== 5alpha-Androstane-3beta,17beta-diol disulfate ==

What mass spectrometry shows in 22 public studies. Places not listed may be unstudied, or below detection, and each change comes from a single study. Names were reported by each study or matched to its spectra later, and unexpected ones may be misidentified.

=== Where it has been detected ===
blood plasma (Homo sapiens) [13 studies]
blood serum (Homo sapiens) [6 studies]
urine (Homo sapiens) [3 studies]
meconium (Homo sapiens) [1 study]
feces (Homo sapiens) [1 study]
pancreas (Homo sapiens) [1 study]

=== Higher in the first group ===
PDAC tumor vs non-tumor pancreatic tissue [pancreatic tissue from patients with pancreatic ductal adenocarcinoma]: 1.7-fold (n=33)

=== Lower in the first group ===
natural bodybuilders vs untrained men, at rest [venous blood serum of healthy adult men]: 2.5-fold (n=7)